Phospholipids of endoplasmic reticulum versus Golgi fractions in IDH1 wild-type human U251 glioma cells

Endoplasmic reticulum and Golgi membranes were each enriched from IDH1 wild-type U251 human glioma cells with commercial organelle kits. Their lipid extracts were compared by reversed-phase LC-MS in positive ion mode. The ER is the main site of phospholipid synthesis and remodelling, while the Golgi sorts membranes onward along the secretory pathway.

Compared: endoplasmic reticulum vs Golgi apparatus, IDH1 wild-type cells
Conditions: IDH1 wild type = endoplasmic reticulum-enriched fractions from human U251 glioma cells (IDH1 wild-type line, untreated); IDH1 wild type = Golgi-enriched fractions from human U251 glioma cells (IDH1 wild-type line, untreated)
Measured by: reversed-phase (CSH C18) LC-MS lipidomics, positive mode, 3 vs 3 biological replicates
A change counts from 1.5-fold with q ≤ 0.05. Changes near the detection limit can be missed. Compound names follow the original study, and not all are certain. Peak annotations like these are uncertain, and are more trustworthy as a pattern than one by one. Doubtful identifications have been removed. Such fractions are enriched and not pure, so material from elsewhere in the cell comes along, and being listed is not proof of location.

Of 18 compounds compared, 9 were higher and 2 lower in “IDH1 wild type” than in “IDH1 wild type”.

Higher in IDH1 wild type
LPC 18:0: 4.2x
LPC 16:0: 3.5x
LPC 18:1: 2.6x
LPC 20:4: 2.5x
LPE 18:1: 2.4x
PE 18:1_22:4: 2.1x
LPE P-18:0: 1.9x
PC 18:0_22:4: 1.8x
LPE 16:0: 1.8x

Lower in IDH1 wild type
PE P-18:1_22:6: 2.2x
PE P-18:1_18:1: 1.9x

Lysophospholipids (LPC 18:0, LPC 16:0, LPC 18:1, LPC 20:4 and several LPE species) are higher in the ER fraction. Two plasmalogen PEs, PE P-18:1_22:6 and PE P-18:1_18:1, are higher in the Golgi fraction. The two fractions come from different kit protocols and are only enriched, so some of the difference may reflect preparation rather than the organelles themselves.